== DG 18:1_20:1 ==

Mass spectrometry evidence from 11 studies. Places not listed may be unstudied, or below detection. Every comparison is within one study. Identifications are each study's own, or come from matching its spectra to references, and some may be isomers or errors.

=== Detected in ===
* heart (Mus musculus); 2 studies
* seed (Arabidopsis thaliana); 1 study
* kidney marrow (Danio rerio); 1 study
* Huh7 cells (Homo sapiens); 1 study
* HEK293T cells (Homo sapiens); 1 study
* blood serum (Homo sapiens); 1 study
* EO771 cells (Mus musculus); 1 study
* liver (Mus musculus); 1 study
* milk (Mus musculus); 1 study
* blubber (Tursiops truncatus); 1 study

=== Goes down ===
* hepatocyte PGC-1α4 overexpression vs Alb-Cre control, females on MASLD diet, in liver of female mice fed a high-fat, high-fructose, cholesterol-rich diet: 1.7-fold (n=10)
* hepatocyte PGC-1α4 overexpression vs Alb-Cre control, males on MASLD diet, in liver of male mice fed a high-fat, high-fructose, cholesterol-rich diet: 1.5-fold (n=11)